Anionic membrane lipids in ripe fruit pericarp of tomato introgression lines

Ripe, peeled fruit pericarp was harvested from field-grown tomato introgression lines. Each line carries one defined chromosome segment from the wild relative Solanum pennellii in the background of the cultivated variety M82. Lipids were extracted with methanol and methyl-tert-butyl ether, then profiled by reversed-phase liquid chromatography with high-resolution mass spectrometry in negative ion mode. This mode mainly detects anionic lipids such as phosphatidylinositol, phosphatidylserine, phosphatidylglycerol and the sulfolipid SQDG.

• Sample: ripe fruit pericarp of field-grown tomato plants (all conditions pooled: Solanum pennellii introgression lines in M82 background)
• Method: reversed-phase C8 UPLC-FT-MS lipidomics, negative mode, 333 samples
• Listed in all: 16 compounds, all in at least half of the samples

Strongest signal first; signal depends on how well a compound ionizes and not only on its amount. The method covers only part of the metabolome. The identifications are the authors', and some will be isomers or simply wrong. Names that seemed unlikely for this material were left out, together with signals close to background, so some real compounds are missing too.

rank	molecule	found_in
1	PI 34:2	324/333
2	PS 38:1	333/333
3	PI 34:3	333/333
4	PG 34:1	333/333
5	PS 40:3	333/333
6	PS 38:2	333/333
7	PG 34:2	333/333
8	PS 40:1	333/333
9	PG 34:0	333/333
10	PS 38:0	333/333
11	SQDG 34:1	333/333
12	PI 36:4	313/333
13	SQDG 36:3	333/333
14	PS 42:1	326/333
15	PS 40:0	333/333
16	SQDG 34:0	333/333

Phosphatidylinositol species, led by PI 34:2, and phosphatidylserines dominate the list. The phosphatidylserines carry long combined acyl chains (38 to 42 carbons), consistent with the very-long-chain fatty acids typical of plant PS. The chloroplast sulfolipid SQDG ranks low, which fits ripe fruit, where chloroplasts have developed into chromoplasts.